## Xylulose 5-phosphate

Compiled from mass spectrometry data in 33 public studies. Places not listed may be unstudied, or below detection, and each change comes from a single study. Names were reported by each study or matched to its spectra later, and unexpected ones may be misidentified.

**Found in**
* gastrocnemius muscle (Mus musculus); 2 studies
* leaf (Arabidopsis thaliana); 1 study
* leaf (Arabidopsis thaliana with Pseudomonas syringae); 1 study
* mycelium (Aspergillus fumigatus); 1 study
* whole organism (Bombyx mori); 1 study
* cultured cells (Chlamydomonas reinhardtii); 1 study
* cultured cells (Chlorella); 1 study
* cultured cells (Enterococcus faecalis); 1 study
* mycelium (Glomerella cingulata); 1 study
* erythroblasts (Homo sapiens); 1 study
* HEK293 cells (Homo sapiens); 1 study
* HCT116 cells (Homo sapiens); 1 study
* H1792 cells (Homo sapiens); 1 study
* colon (Homo sapiens); 1 study
* THLE-2 cells (Homo sapiens); 1 study
* skin fibroblasts (Homo sapiens); 1 study
* kidney (Homo sapiens); 1 study
* MIA PaCa-2 cells (Homo sapiens); 1 study
* MCF-7 cells (Homo sapiens); 1 study
* MDA-MB-231 cells (Homo sapiens); 1 study
* Jurkat cells (Homo sapiens); 1 study
* MOLT-16 cells (Homo sapiens); 1 study
* THP-1 cells (Homo sapiens); 1 study
* cultured cells (Microcystis aeruginosa); 1 study
* RAW264.7 cells (Mus musculus); 1 study
* mammary tumor (Mus musculus); 1 study
* colon (Mus musculus); 1 study
* bone marrow-derived macrophages (Mus musculus); 1 study
* embryonic fibroblasts (Mus musculus); 1 study
* longissimus dorsi muscle (Oryctolagus cuniculus); 1 study
* phloem (Populus tremula); 1 study
* cambium (Populus tremula); 1 study
* expanding xylem (Populus tremula); 1 study
* mature xylem (Populus tremula); 1 study
* esophagus (Rattus norvegicus); 1 study
* cultured cells (Salmonella enterica); 1 study
* leaf (Solanum habrochaites); 1 study
* glandular trichome (Solanum habrochaites); 1 study
* leaf (Solanum lycopersicum); 1 study
* glandular trichome (Solanum lycopersicum); 1 study
* biceps femoris muscle (Sus scrofa); 1 study

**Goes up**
* ccRCC tumour vs adjacent normal kidney, in surgically resected human kidney tissue from clear cell renal cell carcinoma patients: 2.7-fold (n=11)
* P. syringae infection 12 h vs 0 h, Col-0, in rosette leaves of four-week-old Arabidopsis thaliana plants: 1.9-fold (n=6)
* early-stage lung adenocarcinoma tumour vs paired normal adjacent tissue, in resected lung tissue from patients with early-stage lung adenocarcinoma: 2-fold (n=65)

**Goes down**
* left-sided tubular adenocarcinoma vs matched normal colon, in left colon tissue from colorectal cancer patients: 1.9-fold (n=10)